# Hippuric acid

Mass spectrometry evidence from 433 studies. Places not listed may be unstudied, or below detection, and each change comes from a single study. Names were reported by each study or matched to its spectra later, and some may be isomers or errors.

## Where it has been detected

- blood serum (Homo sapiens)	50 studies
- blood serum (Mus musculus)	50 studies
- blood plasma (Homo sapiens)	48 studies
- feces (Mus musculus)	31 studies
- liver (Mus musculus)	20 studies
- feces (Homo sapiens)	19 studies
- blood serum (Rattus norvegicus)	17 studies
- urine (Homo sapiens)	16 studies
- blood plasma (Mus musculus)	11 studies
- blood (Homo sapiens)	8 studies
- blood plasma (Bos taurus)	5 studies
- blood serum (Bos taurus)	5 studies
- milk (Bos taurus)	5 studies
- cecal contents (Gallus gallus)	5 studies
- cecal contents (Mus musculus)	5 studies
- colon contents (Mus musculus)	5 studies
- heart (Mus musculus)	5 studies
- blood plasma (Rattus norvegicus)	5 studies
- blood serum (Sus scrofa)	5 studies
- brain (Mus musculus)	4 studies
- liver (Rattus norvegicus)	4 studies
- rumen fluid (Bos taurus)	3 studies
- breast milk (Homo sapiens)	3 studies
- red blood cells (Homo sapiens)	3 studies
- intestinal contents (Mus musculus)	3 studies
- colon (Mus musculus)	3 studies
- gastrocnemius muscle (Mus musculus)	3 studies
- longissimus dorsi muscle (Ovis aries)	3 studies
- blood serum (Ovis aries)	3 studies
- blood plasma (Sus scrofa)	3 studies
- feces (Bos taurus)	2 studies
- rectal contents (Bos taurus)	2 studies
- blood plasma (Equus caballus)	2 studies
- blood serum (Gallus gallus)	2 studies
- seminal plasma (Homo sapiens)	2 studies
- saliva (Homo sapiens)	2 studies
- lung (Mus musculus)	2 studies
- placenta (Mus musculus)	2 studies
- hepatocellular carcinoma (Mus musculus)	2 studies
- quadriceps muscle (Mus musculus)	2 studies
- rumen fluid (Ovis aries)	2 studies
- esophagus (Rattus norvegicus)	2 studies
- feces (Rattus norvegicus)	2 studies
- kidney (Rattus norvegicus)	2 studies
- urine (Rattus norvegicus)	2 studies
- lung (Bos grunniens)	1 study
- liver (Bos grunniens)	1 study
- milk (Bos grunniens)	1 study
- jejunum (Bos grunniens)	1 study
- jejunum (Bos grunniens with Escherichia coli)	1 study
- jejunum (Bos grunniens with Escherichia coli with Pediococcus pentosaceus)	1 study
- liver (Bos taurus)	1 study
- rumen epithelium (Bos taurus)	1 study
- colostrum (Bos taurus)	1 study
- kefir (Bos taurus)	1 study
- milk (Bubalus bubalis)	1 study
- milk (Camelus bactrianus)	1 study
- ovary (Canis lupus familiaris)	1 study
- blood plasma (Canis lupus familiaris)	1 study
- blood plasma (Capra hircus)	1 study
- skeletal muscle (Capra hircus)	1 study
- rumen fluid (Capra hircus)	1 study
- rectal contents (Capra hircus)	1 study
- blood serum (Capra hircus)	1 study
- milk (Capra hircus)	1 study
- feces (Capra hircus)	1 study
- ovary (Capra hircus)	1 study
- uterus (Capra hircus)	1 study
- feces (Cervus elaphus)	1 study
- milk (Equus asinus)	1 study
- milk (Equus caballus)	1 study
- blood serum (Felis catus)	1 study
- feces (Felis catus)	1 study
- ileal contents (Gallus gallus)	1 study
- blood plasma (Gallus gallus with Mycoplasma synoviae)	1 study
- intestinal contents (Gallus gallus)	1 study
- cecum (Gallus gallus)	1 study
- feces (Gallus gallus)	1 study
- liver (Homo sapiens)	1 study
- colorectal tumor (Homo sapiens)	1 study
- carotid atherosclerotic plaque (Homo sapiens)	1 study
- bronchoalveolar lavage fluid (Homo sapiens with Mycoplasma pneumoniae)	1 study
- vaginal secretion (Homo sapiens)	1 study
- vagina (Homo sapiens)	1 study
- colostrum (Homo sapiens)	1 study
- dried blood spot (Homo sapiens)	1 study
- diabetic foot ulcer (Homo sapiens with Staphylococcus aureus)	1 study
- left atrial appendage (Homo sapiens)	1 study
- synovial fluid (Homo sapiens)	1 study
- thrombus (Homo sapiens)	1 study
- tear fluid (Homo sapiens)	1 study
- platelets (Homo sapiens)	1 study
- kidney (Homo sapiens)	1 study
- bronchial epithelial lining fluid (Homo sapiens)	1 study
- nasal lavage fluid (Homo sapiens)	1 study
- sputum (Homo sapiens)	1 study
- skin (Homo sapiens)	1 study
- patient-derived xenograft tumor (Homo sapiens with Mus musculus)	1 study
- breast tumor (Homo sapiens)	1 study
- meconium (Homo sapiens)	1 study
- leukocytes (Homo sapiens)	1 study
- HepaRG cells (Homo sapiens)	1 study
- blood plasma (Homo sapiens with Trypanosoma brucei)	1 study
- oropharynx (Homo sapiens)	1 study
- uterine fluid (Homo sapiens)	1 study
- semen (Homo sapiens)	1 study
- nasal mucus (Homo sapiens)	1 study
- colorectum (Homo sapiens)	1 study
- follicular fluid (Homo sapiens)	1 study
- pancreas (Homo sapiens)	1 study
- fermented milk (Lactococcus lactis with Bos taurus)	1 study
- colon (Macaca fascicularis)	1 study
- duodenal contents (Mus musculus)	1 study
- jejunal contents (Mus musculus)	1 study
- ileal contents (Mus musculus)	1 study
- enthesis interstitial fluid (Mus musculus)	1 study
- skin (Mus musculus)	1 study
- blood (Mus musculus)	1 study
- feces (Mus musculus with Chlamydia muridarum)	1 study
- heart left ventricle (Mus musculus)	1 study
- feces (Mus musculus with Rhizopus microsporus)	1 study
- jejunum (Mus musculus)	1 study
- feces (Mus musculus with Limosilactobacillus fermentum)	1 study
- 4T1 tumor (Mus musculus)	1 study
- intestine (Mus musculus)	1 study
- colorectal tumor (Mus musculus)	1 study
- colonic contents (Mus musculus)	1 study
- stomach (Mus musculus)	1 study
- kidney (Mus musculus)	1 study
- small intestinal content (Mus musculus)	1 study
- skeletal muscle (Mus musculus)	1 study
- prostate (Mus musculus)	1 study
- fetal serum (Mus musculus)	1 study
- cerebral cortex (Mus musculus)	1 study
- urine (Mus musculus)	1 study
- striatum (Mus musculus)	1 study
- blood serum (Mus musculus with Babesia microti)	1 study
- testis (Mus musculus)	1 study
- blood serum (Oreochromis niloticus)	1 study
- blood plasma (Oryctolagus cuniculus)	1 study
- longissimus dorsi muscle (Oryctolagus cuniculus)	1 study
- abdominal aorta (Oryctolagus cuniculus)	1 study
- blood plasma (Ovis aries)	1 study
- colonic contents (Ovis aries)	1 study
- feces (Ovis aries)	1 study
- milk (Ovis aries)	1 study
- feces (Panthera tigris altaica)	1 study
- colon (Rattus norvegicus)	1 study
- cecal content (Rattus norvegicus)	1 study
- lung (Rattus norvegicus)	1 study
- myocardium (Rattus norvegicus)	1 study
- biceps femoris muscle (Sus scrofa)	1 study
- feces (Sus scrofa)	1 study
- cecal content (Sus scrofa)	1 study
- cervix (Sus scrofa)	1 study
- endometrium (Sus scrofa)	1 study
- colon contents (Sus scrofa)	1 study
- jejunum (Sus scrofa)	1 study
- heart (Sus scrofa)	1 study
- ileum (Sus scrofa)	1 study
- jejunal contents (Sus scrofa)	1 study
- semen (Tursiops truncatus)	1 study
- seminal plasma (Tursiops truncatus)	1 study
- kefir (microbial community with Bos taurus)	1 study

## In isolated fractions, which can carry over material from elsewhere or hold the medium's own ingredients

- urine, extracellular vesicles (Homo sapiens)	1 study
- HepG2 cells, culture medium (Homo sapiens)	1 study
- HCE-T cells, culture medium (Homo sapiens)	1 study
- red blood cells, erythrocytes (Homo sapiens)	1 study
- hepatocytes, culture medium (Homo sapiens)	1 study
- MSIE cells, culture medium (Mus musculus)	1 study

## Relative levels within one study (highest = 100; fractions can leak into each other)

- Homo sapiens: blood plasma 100, blood 74, red blood cells 50

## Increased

- Parkinson's disease vs healthy controls, in fasting blood plasma of adults: 2.1x (n=50)
- Pangxiejiao extract 1 g/kg/d vs none, both on high-fat high-fructose diet, in blood plasma of male Sprague-Dawley rats: 4.7x (n=6)
- acute GvHD onset vs no GvHD, both after allogeneic stem cell transplant, in EDTA blood plasma of adults: 1.9x (n=12)
- ketogenic diet vs control purified diet, at baseline (0 h), in blood serum of mice: 1.9x (n=5)
- anemia of chronic renal failure vs healthy controls, in blood serum of adults: 3.7x (n=20)
- diabetic kidney disease vs controls, in fasting blood serum from adults: 1.9x (n=8)
- carbapenem-susceptible K. pneumoniae sepsis vs culture-negative sepsis, in serum of adult sepsis patients: 2x (n=15)
- carbapenem-resistant K. pneumoniae sepsis vs culture-negative sepsis, in serum of adult sepsis patients: 2.1x (n=15)
- aminophylline vs untreated, both COPD model, in blood serum of rats: 1.9x (n=7)
- Xuanfei Heji vs untreated, both COPD model, in blood serum of rats: 1.8x (n=7)
- Baoyuan Decoction vs untreated, both in forced-swimming fatigue, in serum of Sprague-Dawley rats: 3.3x (n=3)
- end-stage renal disease vs healthy, in blood serum of adults: 31x (n=68)
- embryonic day 19.5 vs 15.5, in brain of mouse embryos in late gestation: 6.4x (n=6)
- oral live C. muridarum vs SPG control, day 7, in feces of female C57BL/6J mice: 2.9x (n=6)
- inflammatory bowel disease vs healthy controls, in human feces: 6.4x (n=43)
- embryonic day 19.5 vs 15.5, in liver of mouse embryos in late gestation: 16x (n=6)
- tetracycline vs saline, in liver of male ICR mice: 2x (n=7)
- 2 months old vs newborn, in ovaries of female Jining Gray goats: 8.7x (n=5)
- embryonic day 19.5 vs 15.5, in placenta of mouse embryos in late gestation: 4.2x (n=6)
- men aged 45-54 vs men aged 26-30, in human semen: 2x (n=30)
- 2 months old vs newborn, in uterus of female Jining Gray goats: 20x (n=5)

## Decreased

- cold exposure (-15 °C, 5 days) vs room temperature (23 °C), in biceps femoris muscle of 75-day-old Hezuo pigs: 1.7x (n=6)
- high-fat high-fructose diet vs basal diet (10 weeks), in blood plasma of male Sprague-Dawley rats: 8.8x (n=6)
- transplant recipients without GVHD (day 90) vs healthy sibling donors, in human EDTA blood plasma from adults in HLA-identical sibling stem cell transplant pairs: 2.6x (n=30)
- transplant recipients at acute GVHD onset vs healthy sibling donors, in human EDTA blood plasma from adults in HLA-identical sibling stem cell transplant pairs: 5.4x (n=26)
- control purified diet vs chow, at baseline (0 h), in blood serum of mice: 24x (n=5)
- ketogenic diet vs chow, at baseline (0 h), in blood serum of mice: 8.5x (n=5)
- co-housed with pet store mice (4 weeks) vs specific pathogen-free, BALB/c, in blood serum of BALB/c mice: 1.7x (n=6)
- high-fat diet (NAFLD) vs standard chow, 12 weeks, in blood serum of male C57BL/6 mice: 5.9x (n=9)
- high-fat diet vs normal diet, both with LPS, in blood serum of LPS-treated mice: 9.1x (n=6)
- antibiotics vs control, in serum of mice: 16x (n=4)
- intratracheal LPS (8 h) vs saline, in serum of male C57BL/6 mice: 11x (n=5)
- podophyllotoxin (20 mg/kg/day) vs control, in serum of Sprague-Dawley rats: 5.6x (n=7)
- broad-spectrum antibiotics vs untreated, both uninfected, in blood serum of female C57BL/6 mice: 87x (n=6)
- liver cirrhosis vs healthy, in human blood serum: 3.8x (n=26)
- Babesia microti infection, 9 days vs non-infected, in serum of female BALB/c mice: 5.4x (n=8)
- calorie restriction (fasted overnight) vs ad libitum feeding (not fasted), in blood serum of 87-week-old female C57BL/6J mice: 2.1x (n=8)
- calorie restriction in two meals (fasted overnight) vs ad libitum feeding (not fasted), in blood serum of 87-week-old female C57BL/6J mice: 2.1x (n=8)
- 8 h time-restricted feeding (fasted overnight) vs ad libitum feeding (not fasted), in blood serum of 87-week-old female C57BL/6J mice: 2x (n=7)
- breast cancer vs healthy controls, in blood serum of adult women: 3.5x (n=27)
- cefoperazone in drinking water vs clean water, in feces of mice: 3.2x (n=5)
- 12 months vs 6 months, vaginally delivered non-allergic infants, in feces of human infants at risk of allergy: 2.7x (n=39)
- bacteria plus yeasts vs yeasts alone, at 4 weeks, in feces of gnotobiotic C57BL/6J mice: 20x (n=3)
- wild vs captive red deer, in feces of Gansu red deer (Cervus elaphus kansuensis): 2.2x (n=6)
- antibiotic treatment vs untreated, in feces of female C57BL/6J mice: 6.5x (n=8)
- 96 h vs 0 h of Lactococcus lactis milk fermentation, in cow milk fermented by Lactococcus lactis kefir isolates: 160x (n=11)
- ERRα knockout vs wild type, in hearts of 15-week-old male FVB mice: 5.6x (n=8)
- myocardial ischemia-reperfusion (infarct border zone) vs sham, in left ventricular myocardium of male C57BL/6J mice: 2.3x (n=8)
- ccRCC tumour vs adjacent normal kidney, in surgically resected human kidney tissue from clear cell renal cell carcinoma patients: 21x (n=11)
- unilateral ischemia-reperfusion vs sham surgery (day 10), in kidney of adult male C57BL/6 mice: 21x (n=4)
- high-fat diet vs control diet, in liver of mice: 5.3x (n=3)
- yogurt (fermented) vs non-fermented milk, in lyophilized dairy products made from cow's milk: 1700x (n=5)

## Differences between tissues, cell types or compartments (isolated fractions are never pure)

- red blood cells vs plasma, in Homo sapiens: 2.2x lower (n=3)
- red blood cell fraction vs plasma, in Homo sapiens: 1.9x lower (n=4)